Title: Alloisoleucine

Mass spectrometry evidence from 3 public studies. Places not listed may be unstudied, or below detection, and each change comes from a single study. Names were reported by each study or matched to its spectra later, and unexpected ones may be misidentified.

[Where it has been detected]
* urine (Homo sapiens); 1 study
* blood plasma (Mus musculus); 1 study
* feces (Mus musculus); 1 study